Root exudate metabolites of the seagrass Zostera marina without added sulfur (negative-ion LC-MS)

Eelgrass (Zostera marina) plants were grown without any added sulfur compound as the untreated control in a study of how different sulfur forms affect the seagrass and its rhizosphere. The solution around the roots was frozen, freeze-dried and extracted. Its small molecules were profiled by reverse-phase liquid chromatography–mass spectrometry in negative ion mode. Root exudates carry compounds released by the roots and possibly by rhizosphere microbes.

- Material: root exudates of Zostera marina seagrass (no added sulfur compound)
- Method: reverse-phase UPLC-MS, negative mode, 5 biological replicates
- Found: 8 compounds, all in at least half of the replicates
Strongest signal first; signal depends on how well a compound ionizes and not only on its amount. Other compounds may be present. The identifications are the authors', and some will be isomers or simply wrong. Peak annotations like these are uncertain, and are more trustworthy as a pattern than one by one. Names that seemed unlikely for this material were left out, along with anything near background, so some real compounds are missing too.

Azelaic acid; 10,16-Dihydroxyhexadecanoic acid; LPE 16:0; Ferulic acid; Palmitic acid; 2-Isopropylmalic acid; 9,10,18-Trihydroxystearic acid; p-Coumaric acid sulfate.

Several of the detected compounds are hydroxylated fatty acids, such as 10,16-dihydroxyhexadecanoic acid and 9,10,18-trihydroxystearic acid, which are typical monomers of the cutin and suberin polymers that coat plant surfaces including roots. Phenolic acids are also present, including ferulic acid and a sulfated p-coumaric acid. Because the exudate was collected from the medium around living roots, some compounds may come from rhizosphere microbes or sloughed root cells rather than active secretion.